== HexCer 18:2;O2/23:0 ==

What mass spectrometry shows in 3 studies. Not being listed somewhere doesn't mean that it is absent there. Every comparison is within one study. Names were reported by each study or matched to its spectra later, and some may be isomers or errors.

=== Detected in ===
blood plasma (Homo sapiens)  2 studies
blood serum (Homo sapiens)  1 study

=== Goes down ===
transplant recipients without GVHD (day 90) vs healthy sibling donors — human EDTA blood plasma from adults in HLA-identical sibling stem cell transplant pairs — 1.5x (n=30)
transplant recipients at acute GVHD onset vs healthy sibling donors — human EDTA blood plasma from adults in HLA-identical sibling stem cell transplant pairs — 2.2x (n=26)